== Polar metabolites detected in human SH-SY5Y neuroblastoma cells ==

Human SH-SY5Y neuroblastoma cells, both control and SPTSSA knockout lines, were grown for two days, rinsed and snap-frozen. Water-soluble metabolites were then extracted and measured by hydrophilic-interaction liquid chromatography with tandem mass spectrometry. SPTSSA is one of two small subunits of serine palmitoyltransferase, the enzyme that makes the sphingoid bases at the core of all sphingolipids. The list names the compounds detected across both lines together.

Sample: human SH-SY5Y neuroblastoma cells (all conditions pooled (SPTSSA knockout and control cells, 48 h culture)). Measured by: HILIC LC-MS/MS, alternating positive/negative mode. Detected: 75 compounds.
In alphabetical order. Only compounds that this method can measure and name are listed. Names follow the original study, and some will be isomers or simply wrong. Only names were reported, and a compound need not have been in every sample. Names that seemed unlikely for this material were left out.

2-Hydroxyglutaric acid
2-Oxoglutaric acid
3-Phosphoglyceric acid
4-Hydroxyproline
Acetyl-CoA
Adenine
ADP
Alanine
AMP
Arginine
Ascorbic acid
Asparagine
Aspartic acid
ATP
Betaine
CAR 2:0
CAR 3:0
CAR 4:0
Carbamoylaspartic acid
Carnitine
Choline
Citric acid
Citrulline
Creatine
Creatinine
Cystathionine
Cysteine
Cystine
Dihydroorotic acid
Folic acid
Fructose
Fructose 6-phosphate
Gluconic acid
Glucose
Glucose 6-phosphate
Glutamic acid
Glutamine
Glutathione
Glutathione disulfide
Glycerol 3-phosphate
Glycine
Hypoxanthine
Lactic acid
Leucine
Lysine
Malic acid
Methionine
myo-Inositol
N-Acetylasparagine
N-Acetylaspartic acid
NAD+
NADH
NADP+
NADPH
Nicotinamide
Orotic acid
Pantothenic acid
Phenylalanine
Phosphocreatine
Phosphoserine
Proline
Pyruvic acid
Ribose 5-phosphate
S-Adenosylmethionine
Serine
Succinic acid
Taurine
Threonine
Tryptophan
Tyrosine
UDP-glucose
UDP-glucuronic acid
Uracil
Uridine
Valine

The panel covers central carbon metabolism from glycolytic and pentose phosphate intermediates to TCA cycle acids. It also includes the redox cofactor pairs NAD+/NADH, NADP+/NADPH and reduced and oxidized glutathione, along with adenine nucleotides and phosphocreatine. Labile cofactors such as NADH, NADPH and acetyl-CoA are sensitive to handling, so their detection depends on rapid quenching.